**Metabolites in mouse embryonic stem cells grown in serum/LIF**

Four mouse embryonic stem cell lines from different genetic backgrounds were grown on gelatin in serum/LIF medium, which contains fetal bovine serum and leukemia inhibitory factor, with a DMSO vehicle for two weeks. Cell pellets were collected and profiled by untargeted liquid chromatography–mass spectrometry. These cells serve as the reference condition in a study of how inhibitors of MEK1/2 and GSK3 (2i) or of CDK8/19 push the cells into the naïve pluripotent state.

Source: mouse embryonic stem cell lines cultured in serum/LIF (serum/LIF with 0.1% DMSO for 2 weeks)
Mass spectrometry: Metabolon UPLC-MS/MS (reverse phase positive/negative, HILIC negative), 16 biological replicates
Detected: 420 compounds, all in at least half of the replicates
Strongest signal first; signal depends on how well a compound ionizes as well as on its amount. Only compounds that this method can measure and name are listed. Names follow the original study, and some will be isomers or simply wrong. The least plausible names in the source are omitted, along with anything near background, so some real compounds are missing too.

| Rank | Molecule |
| --- | --- |
| 1 | Oleic acid or Vaccenic acid |
| 2 | Creatine |
| 3 | Glutamic acid |
| 4 | PC 16:0_18:1 |
| 5 | Phosphocholine |
| 6 | PC 18:0_18:1 |
| 7 | Glutamine |
| 8 | Malic acid |
| 9 | Alanine |
| 10 | Isoleucine |
| 11 | Leucine |
| 12 | PC 18:1_18:1 |
| 13 | Proline |
| 14 | PC 16:0_18:2 |
| 15 | Phenylalanine |
| 16 | Arginine |
| 17 | MG 18:1 |
| 18 | SM 34:1;O2 |
| 19 | Choline |
| 20 | Glucose |
| 21 | Glycerophosphocholine |
| 22 | Lactic acid |
| 23 | Lysine |
| 24 | Cer 18:1;O2/16:0 |
| 25 | Threonine |
| 26 | Valine |
| 27 | Methionine |
| 28 | PC 16:0_16:0 |
| 29 | PC 16:0_18:0 |
| 30 | Erythronic acid |
| 31 | Nicotinamide |
| 32 | Arachidonic acid |
| 33 | Palmitoleic acid |
| 34 | Myristic acid |
| 35 | Aspartic acid |
| 36 | PC 18:1_18:2 |
| 37 | PC 18:0_20:4 |
| 38 | Linoleic acid |
| 39 | PC 14:0_16:0 |
| 40 | Phosphate |
| 41 | Inosine |
| 42 | Orotic acid |
| 43 | PC 16:0_20:4 |
| 44 | PE 18:0_20:4 |
| 45 | Glutathione |
| 46 | Tyrosine |
| 47 | Serine |
| 48 | AMP |
| 49 | Spermidine |
| 50 | PS 18:0_18:1 |
| 51 | PE 18:0_18:1 |
| 52 | Cholesterol |
| 53 | Asparagine |
| 54 | GABA |
| 55 | Hypoxanthine |
| 56 | Guanine |
| 57 | FA 20:3 |
| 58 | SM 18:0;O2/16:0 |
| 59 | Cer 18:1;O2/18:0 |
| 60 | N-Acetylaspartic acid |
| 61 | FA 20:1 |
| 62 | PE P-18:0/20:4 |
| 63 | PE 18:1_18:1 |
| 64 | FA 22:5 |
| 65 | PI 18:0_20:4 |
| 66 | Tryptophan |
| 67 | Pentadecanoic acid |
| 68 | Docosahexaenoic acid |
| 69 | Pyroglutamic acid |
| 70 | Cytidine |
| 71 | Heptadecanoic acid |
| 72 | Glyceric acid |
| 73 | Fructose |
| 74 | Guanosine |
| 75 | SM 18:1;O2/18:0 |
| 76 | Sphingosine |
| 77 | PC 18:1_22:6 |
| 78 | Cer 18:0;O2/16:0 |
| 79 | Succinic acid |
| 80 | SM 38:1;O2 |
| 81 | SM 18:1;O2/24:1 or SM 18:2;O2/24:0 |
| 82 | Glycine |
| 83 | PE 16:0_18:1 |
| 84 | PE 18:1_20:4 |
| 85 | PC 16:0_22:6 |
| 86 | Uridine |
| 87 | Arachidic acid |
| 88 | PC 18:0_22:6 |
| 89 | FA 17:1 |
| 90 | Mannitol or Sorbitol |
| 91 | Cer 18:1;O2/20:0 |
| 92 | PC P-16:0/16:0 |
| 93 | PC 18:2_18:2 |
| 94 | SM 18:1;O2/22:0 |
| 95 | PE P-16:0/20:4 |
| 96 | Cysteine |
| 97 | HexCer 18:1;O2/16:0 |
| 98 | FA 20:2 |
| 99 | DG 18:0_20:4 |
| 100 | Pantothenic acid |
| 101 | trans-4-Hydroxyproline |
| 102 | Taurine |
| 103 | Fumaric acid |
| 104 | Citric acid |
| 105 | beta-Alanine |
| 106 | PC P-16:0/18:1 |
| 107 | myo-Inositol |
| 108 | Histidine |
| 109 | 15-Methylpalmitic acid |
| 110 | PE P-18:0/18:1 |
| 111 | CMP |
| 112 | Uracil |
| 113 | LPC 18:0 |
| 114 | LPC 16:0 |
| 115 | SM 18:1;O2/24:0 |
| 116 | GMP |
| 117 | 2-Oxoglutaric acid |
| 118 | FA 19:1 |
| 119 | PS 16:0_18:1 |
| 120 | SM 35:1;O2 |
| 121 | UMP |
| 122 | Ribose |
| 123 | MG 18:2 |
| 124 | Sphinganine |
| 125 | LPE 18:0 |
| 126 | MG 16:1 |
| 127 | Spermine |
| 128 | PE 18:0_22:6 |
| 129 | Glucuronic acid |
| 130 | Betaine |
| 131 | ADMA or SDMA |
| 132 | DG 18:1_20:4 |
| 133 | PE P-16:0/18:1 |
| 134 | DG 18:1_18:1 |
| 135 | EPA |
| 136 | MG 14:0 |
| 137 | Xanthine |
| 138 | PE 16:0_20:4 |
| 139 | LPC 18:1 |
| 140 | 3-Hydroxy-3-methylglutaric acid |
| 141 | PS 18:0_20:4 |
| 142 | PG 16:0_18:1 |
| 143 | DG 18:1_18:2 |
| 144 | Glycerophosphoethanolamine |
| 145 | Glycerophosphoglycerol |
| 146 | LPI 18:0 |
| 147 | Glucose 6-phosphate |
| 148 | SM 36:0;O2 |
| 149 | Cer 35:1;O2 |
| 150 | Mead acid |
| 151 | PC 18:0_18:0 |
| 152 | PI 18:1_20:4 |
| 153 | Carnitine |
| 154 | HexCer 18:1;O2/18:0 |
| 155 | Hypotaurine |
| 156 | FA 18:3 |
| 157 | Cer 18:0;O2/18:0 |
| 158 | N-Acetylglucosamine or N-Acetylgalactosamine |
| 159 | PC P-16:0/16:1 |
| 160 | Cer 17:1;O2/16:0 |
| 161 | Sulfate |
| 162 | Cer 18:2;O2/16:0 |
| 163 | 5-Aminopentanoic acid |
| 164 | Dihydroxyacetone phosphate |
| 165 | FA 22:3 |
| 166 | SM 33:1;O2 |
| 167 | PC P-16:0/20:4 |
| 168 | Allantoin |
| 169 | Cystathionine |
| 170 | Cer 32:1;O2 |
| 171 | PE 18:1_22:6 |
| 172 | Adenine |
| 173 | SM 18:2;O2/16:0 or SM 18:1;O2/16:1 |
| 174 | PE 16:0_18:2 |
| 175 | SM 18:1;O2/22:1 or SM 18:2;O2/22:0 or SM 16:1;O2/24:1 |
| 176 | HexCer 18:1;O2/20:0 |
| 177 | Adenosine |
| 178 | Cer 42:3;O2 |
| 179 | SM 42:3;O2 |
| 180 | PI 18:0_18:1 |
| 181 | FA 22:1 |
| 182 | 5'-Methylthioadenosine |
| 183 | Nonadecanoic acid |
| 184 | SM 18:1;O2/14:0 or SM 16:1;O2/16:0 |
| 185 | CAR 2:0 |
| 186 | N-Acetylserine |
| 187 | MG 20:3 |
| 188 | N-Acetylneuraminic acid |
| 189 | PE 18:1_18:2 |
| 190 | PC 14:0_20:4 |
| 191 | N-Acetylglucosamine 6-phosphate |
| 192 | Ribonic acid |
| 193 | Glycerophosphoinositol |
| 194 | LacCer 18:1;O2/16:0 |
| 195 | Pyruvic acid |
| 196 | LPS 18:0 |
| 197 | N-Acetylmethionine |
| 198 | Behenic acid |
| 199 | DG 18:0_22:6 |
| 200 | DG 16:0_18:1 |
| 201 | LPE P-18:0 |
| 202 | MG 20:4 |
| 203 | gamma-Glu-Glu |
| 204 | Sedoheptulose |
| 205 | Thiamine |
| 206 | 2-Hydroxypalmitic acid |
| 207 | MG 17:1 |
| 208 | PE 16:0_22:6 |
| 209 | DG 18:0_18:2 |
| 210 | Sedoheptulose 7-phosphate |
| 211 | CAR 18:0 |
| 212 | SM 37:1;O2 |
| 213 | SM 18:1;O2/23:0 |
| 214 | Gulonic acid |
| 215 | Cer 18:2;O2/22:0 |
| 216 | LPE P-18:1 |
| 217 | Threonic acid |
| 218 | Methylmalonic acid |
| 219 | PI 18:1_18:1 |
| 220 | SM 18:1;O2/18:1 or SM 18:2;O2/18:0 |
| 221 | DG 16:0_18:2 |
| 222 | Xanthosine |
| 223 | FA 24:6 |
| 224 | Glycerol 3-phosphate |
| 225 | Citrulline |
| 226 | LPE 18:1 |
| 227 | MG 22:6 |
| 228 | alpha-Tocopherol |
| 229 | DG 16:0_22:6 |
| 230 | DG 16:0_20:4 |
| 231 | Cer 40:2;O2 |
| 232 | Pseudouridine |
| 233 | SM 41:2;O2 |
| 234 | Deoxyuridine |
| 235 | Carnosine |
| 236 | LPI 20:4 |
| 237 | Benzoic acid |
| 238 | N6,N6,N6-Trimethyllysine |
| 239 | Pantetheine |
| 240 | LPE P-16:0 |
| 241 | Pyridoxal |
| 242 | N-Acetylalanine |
| 243 | PG 18:1_18:1 |
| 244 | 3-Phosphoglyceric acid |
| 245 | Deoxycytidine |
| 246 | Thymine |
| 247 | Ribulose or Xylulose |
| 248 | Glycerol |
| 249 | Ribose 1-phosphate |
| 250 | N-Acetylglucosamine 1-phosphate |
| 251 | Mannose |
| 252 | CAR 16:0 |
| 253 | 2-Hydroxystearic acid |
| 254 | Orotidine |
| 255 | Heme |
| 256 | Aconitic acid |
| 257 | LPI 18:1 |
| 258 | SM 38:0;O2 |
| 259 | S-Adenosylmethionine |
| 260 | Glutathione disulfide |
| 261 | N-Acetylthreonine |
| 262 | Thymidine |
| 263 | Gluconic acid |
| 264 | gamma-Glu-Gln |
| 265 | PC 16:0_18:3 |
| 266 | SM 39:1;O2 |
| 267 | DG 16:1_18:1 |
| 268 | Deoxyinosine |
| 269 | 2-Oxoglutaramic acid |
| 270 | LPE 16:0 |
| 271 | Erythritol |
| 272 | DG 18:2_20:4 |
| 273 | 1-Pyrroline-5-carboxylic acid |
| 274 | PI 16:0_18:1 |
| 275 | Nicotinic acid |
| 276 | PE 16:0_18:0 |
| 277 | 3-Hydroxyisovaleric acid |
| 278 | FA 22:2 |
| 279 | SM 18:0;O2/22:0 |
| 280 | Pyroglutamine |
| 281 | Pro-Gly |
| 282 | Phosphoenolpyruvic acid |
| 283 | SM 38:2;O2 |
| 284 | IMP |
| 285 | LPC 16:1 |
| 286 | PI 16:0_20:4 |
| 287 | S-Adenosylhomocysteine |
| 288 | N-Acetylaspartylglutamic acid |
| 289 | Glucuronic acid 1-phosphate |
| 290 | Nicotinic acid riboside |
| 291 | PE 16:0_16:0 |
| 292 | Hexose diphosphate |
| 293 | MG 15:0 |
| 294 | Glutaric acid |
| 295 | Ribose 5-phosphate |
| 296 | LPG 16:0 |
| 297 | Pro-Hyp |
| 298 | Ketoleucine |
| 299 | Pantetheine 4'-phosphate |
| 300 | gamma-Glu-Gly |
| 301 | Deoxycarnitine |
| 302 | Pyridoxine |
| 303 | N-Acetylglutamine |
| 304 | HexCer 18:0;O2/18:0 |
| 305 | 3-Methyl-2-oxovaleric acid |
| 306 | Deoxyguanosine |
| 307 | 13-HODE or 9-HODE |
| 308 | Glycerophosphoserine |
| 309 | Ribulose 5-phosphate or Xylulose 5-phosphate |
| 310 | N-Monomethylarginine |
| 311 | Cys-Gly |
| 312 | 4-Hydroxyphenyllactic acid |
| 313 | Arabonic acid or Xylonic acid |
| 314 | LPG 18:0 |
| 315 | N-Acetyl-beta-alanine |
| 316 | LPE 20:4 |
| 317 | Methionine sulfoxide |
| 318 | DG 34:3 |
| 319 | CAR 3:0 |
| 320 | LPC P-16:0 |
| 321 | LPG 18:1 |
| 322 | CDP-choline |
| 323 | UDP-glucose |
| 324 | DG 14:0_18:1 or DG 16:0_16:1 |
| 325 | Ribitol |
| 326 | Dihydrouridine |
| 327 | Homoarginine |
| 328 | SM 18:0;O2/14:0 |
| 329 | PE P-16:0/18:2 |
| 330 | Ethylmalonic acid |
| 331 | Arabitol or Xylitol |
| 332 | gamma-Glu-Ala |
| 333 | 3-Methyl-2-oxobutanoic acid |
| 334 | 7-Methylguanine |
| 335 | gamma-Glu-Cys |
| 336 | Creatinine |
| 337 | 2-Hydroxyglutaric acid |
| 338 | epsilon-(gamma-Glutamyl)lysine |
| 339 | N-Acetylglutamic acid |
| 340 | Dephospho-CoA |
| 341 | 2-Methylcitric acid or Homocitric acid |
| 342 | 5-Methyluridine |
| 343 | 5-Methylcytidine |
| 344 | Phe-Gly |
| 345 | 1-Methyladenine |
| 346 | LPC 18:2 |
| 347 | 2-Hydroxy-3-methylbutyric acid |
| 348 | 1-Methyladenosine |
| 349 | 2'-O-Methylcytidine |
| 350 | Guanidoacetic acid |
| 351 | LPI 16:0 |
| 352 | Pyridoxamine |
| 353 | 1-Carboxyethylvaline |
| 354 | LacCer 18:1;O2/24:1 |
| 355 | UDP-glucuronic acid |
| 356 | Galactosylhydroxylysine |
| 357 | 5-Aminovaleric acid betaine |
| 358 | Putrescine |
| 359 | Cysteine-glutathione disulfide |
| 360 | 3-Hydroxydodecanoic acid |
| 361 | Thiamine monophosphate |
| 362 | Uric acid |
| 363 | CMP-N-acetylneuraminic acid |
| 364 | Riboflavin |
| 365 | 4-Hydroxyphenylpyruvic acid |
| 366 | 7-Dehydrocholesterol |
| 367 | gamma-Glu-Leu |
| 368 | CAR 17:0 |
| 369 | N-Formylmethionine |
| 370 | Argininosuccinic acid |
| 371 | Gly-Leu |
| 372 | Homocysteine |
| 373 | CAR 20:0 |
| 374 | DG 18:2_18:2 |
| 375 | Ile-Gly |
| 376 | N-Acetylglucosaminylasparagine |
| 377 | LPS 16:0 |
| 378 | N2,N2-Dimethylguanosine |
| 379 | 1-Carboxyethylisoleucine |
| 380 | Adenylosuccinic acid |
| 381 | UDP-galactose |
| 382 | Gly-Val |
| 383 | PG 16:0_16:0 |
| 384 | gamma-Glu-Thr |
| 385 | Ophthalmic acid |
| 386 | Pterin |
| 387 | LPS 18:1 |
| 388 | Oleoylcholine |
| 389 | dTMP |
| 390 | dAMP |
| 391 | gamma-Glu-Ile |
| 392 | 1-Carboxyethylphenylalanine |
| 393 | Coenzyme A |
| 394 | FAD |
| 395 | Pyridoxamine 5'-phosphate |
| 396 | N6-Carbamoylthreonyladenosine |
| 397 | 2'-O-Methyluridine |
| 398 | Nicotinic acid adenine dinucleotide |
| 399 | Leu-Gly |
| 400 | Azelaic acid |
| 401 | 3-Hydroxydecanoic acid |
| 402 | 2-Hydroxy-3-methylpentanoic acid |
| 403 | Carboxyethyl-GABA |
| 404 | Tyr-Gly |
| 405 | 3-Methylcytidine |
| 406 | 6-Phosphogluconic acid |
| 407 | gamma-Glu-Phe |
| 408 | 7-Hydroxycholesterol |
| 409 | N-Acetylvaline |
| 410 | Imidazolelactic acid |
| 411 | NAD+ |
| 412 | UDP |
| 413 | Bilirubin |
| 414 | N-Acetylasparagine |
| 415 | Hexadecanedioic acid |
| 416 | 2-Hydroxyisocaproic acid |
| 417 | CDP |
| 418 | N-Acetylphenylalanine |
| 419 | N-Acetylleucine |
| 420 | N-Acetylisoleucine |

Free oleic or vaccenic acid, creatine and glutamate lead the list, followed by glutamine, other free amino acids, phosphocholine and choline; the last two are precursors of membrane phosphatidylcholine. Phosphatidylcholines with oleoyl chains, such as PC 16:0_18:1 and PC 18:0_18:1, rank near the top. The medium contains fetal serum, so some lipids and other small molecules may come from it and not from the cells' own synthesis.